## Metabolites in feces of rats with low susceptibility to doxorubicin-induced heart failure (negative-ion LC-MS)

Rats were kept in separate cages so their gut microbiota could diverge. They then received five weekly intraperitoneal doses of doxorubicin, 15 mg/kg in total. Doxorubicin is an anthracycline chemotherapy drug whose use is limited by damage to the heart. The animals sampled here lost less than 20% of their left-ventricular ejection fraction, and their feces were profiled by untargeted reverse-phase LC-MS in negative-ion mode.

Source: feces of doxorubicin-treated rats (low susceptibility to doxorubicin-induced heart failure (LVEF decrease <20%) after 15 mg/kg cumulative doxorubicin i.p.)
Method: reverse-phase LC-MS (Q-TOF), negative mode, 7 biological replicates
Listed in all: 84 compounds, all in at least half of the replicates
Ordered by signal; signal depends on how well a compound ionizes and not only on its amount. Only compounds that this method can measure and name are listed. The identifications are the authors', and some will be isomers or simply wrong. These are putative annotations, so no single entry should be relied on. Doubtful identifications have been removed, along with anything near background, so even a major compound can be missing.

1. Deoxycholic acid
2. Isodeoxycholic acid
3. Azelaic acid
4. Suberic acid
5. Stercobilin
6. 3-(3-Hydroxyphenyl)propanoic acid
7. Taurine
8. Sebacic acid
9. Threonic acid
10. Deoxyinosine
11. 4-Pyridoxic acid
12. Glutamic acid
13. 3-Methyl-2-oxovaleric acid
14. LPE 18:1
15. 3,7-Dihydroxy-12-oxocholanoic acid
16. Kynurenic acid
17. Pimelic acid
18. LPC 16:0
19. Tyrosine
20. Enterolactone
21. Uric acid
22. Leu-Pro
23. Uridine
24. 3-Methyl-2-oxobutanoic acid
25. Homovanillic acid
26. Threonine
27. Citrulline
28. Gly-Leu
29. Succinic acid
30. Nicotinic acid
31. Indole-3-carboxaldehyde
32. Val-Leu
33. Phenylalanine
34. N-Acetylglutamic acid
35. 4-Hydroxybenzoic acid
36. Thr-Ile
37. Val-Glu
38. Adenine
39. Genistein
40. 2-Oxoglutaric acid
41. Val-Val
42. Adipic acid
43. Riboflavin
44. 9-HODE
45. Pro-Tyr
46. Daidzein
47. Asn-Ile
48. 2-Hydroxybutyric acid
49. Ser-Leu
50. 3-Hydroxybenzoic acid
51. Phenylpyruvic acid
52. Glu-Leu
53. Deoxyuridine
54. Thr-Val
55. Ala-Leu
56. gamma-Glu-Met
57. Indolelactic acid
58. 4-Hydroxyphenyllactic acid
59. Tryptophan
60. Ala-Ile
61. Caffeic acid
62. p-Cresol sulfate
63. Tetradecanedioic acid
64. Dihydrocaffeic acid
65. Glu-Ile
66. Gly-Tyr
67. Tyr-Leu
68. 5-Aminopentanoic acid
69. Orotic acid
70. Phosphate
71. Pyridoxine
72. 3,4-Dihydroxyphenylacetic acid
73. gamma-Glu-Phe
74. Enterodiol
75. Biotin
76. Thr-Tyr
77. N-Acetylaspartic acid
78. Butyric acid
79. Serine
80. Glutamine
81. Gly-Met
82. Glyceric acid
83. Indoxyl sulfate
84. 4-Hydroxymandelic acid

Deoxycholic acid, a secondary bile acid made by gut bacteria from host cholic acid, dominates the list, and isodeoxycholic acid and stercobilin, a bacterial breakdown product of bilirubin, are also prominent. Medium-chain dicarboxylic acids (azelaic, suberic and sebacic acid) are among the other abundant signals, and many small dipeptides are detected at lower levels. The soy isoflavones genistein and daidzein and the lignan metabolite enterolactone most likely come from plant material in the chow after processing by gut microbes.